Title: Passage-adapted citZ mutant versus initial micrococcin P1 plasmid transformant of Staphylococcus aureus RN4220: targeted metabolites

The laboratory strain S. aureus RN4220 was given the plasmid pD4-19, which carries the genes for the thiopeptide bacteriocin micrococcin P1, and at first grew poorly. After prolonged passage, an adapted derivative emerged with a start-codon change (ATA to ATG) in citZ, which encodes citrate synthase, the enzyme that opens the tricarboxylic acid cycle. The change restores a full-length protein made at higher levels. Both strains carry the plasmid and were grown for five hours before targeted LC-MS/MS of amino acids and central metabolites.

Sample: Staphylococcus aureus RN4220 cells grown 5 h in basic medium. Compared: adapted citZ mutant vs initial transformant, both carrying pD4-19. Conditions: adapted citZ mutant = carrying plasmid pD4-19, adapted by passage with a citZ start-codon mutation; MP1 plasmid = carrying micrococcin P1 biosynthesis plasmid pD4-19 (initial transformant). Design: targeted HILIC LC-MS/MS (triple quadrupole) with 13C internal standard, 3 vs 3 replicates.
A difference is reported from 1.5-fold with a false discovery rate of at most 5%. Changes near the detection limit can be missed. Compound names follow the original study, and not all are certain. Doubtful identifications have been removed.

Of 24 compounds compared, none was higher and 20 lower in “adapted citZ mutant” than in “MP1 plasmid”.

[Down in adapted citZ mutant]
- Phosphoenolpyruvic acid — 16×
- Aspartic acid — 9.9×
- Acetyl-CoA — 6.3×
- Asparagine — 5.7×
- Argininosuccinic acid — 4.6×
- Glycine — 3.3×
- Threonine — 2.9×
- Tyrosine — 2.7×
- Valine — 2.7×
- Histidine — 2.6×
- Arginine — 2.4×
- Tryptophan — 2.3×
- Methionine — 1.8×
- Succinic acid — 1.8×
- Proline — 1.8×
- Phenylalanine — 1.7×
- Ornithine — 1.7×
- Alanine — 1.7×
- Serine — 1.7×
- Leucine or Isoleucine — 1.6×

Phosphoenolpyruvate shows the steepest drop and acetyl-CoA is among the largest, fitting more efficient entry of carbon into the TCA cycle once citrate synthase levels rise. Aspartate and several amino acids made from it also fall (asparagine, threonine, methionine), along with most of the rest of the panel. The adapted strain came from extended passage, so mutations other than the one in citZ may contribute.